Phenylacetaldehyde

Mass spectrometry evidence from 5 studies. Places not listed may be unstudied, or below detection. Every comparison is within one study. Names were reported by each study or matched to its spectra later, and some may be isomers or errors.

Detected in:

• feces (Homo sapiens) [1 study]
• leaf (Medicago truncatula) [1 study]
• longissimus dorsi muscle (Oryctolagus cuniculus) [1 study]
• wine (Vitis vinifera with Saccharomyces cerevisiae with Torulaspora delbrueckii with Lachancea thermotolerans with Pichia kluyveri with Metschnikowia pulcherrima with Starmerella bacillaris with Kazachstania aerobia) [1 study]

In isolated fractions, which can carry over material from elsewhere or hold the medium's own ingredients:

• cultured cells, headspace volatiles (Klebsiella pneumoniae) [1 study]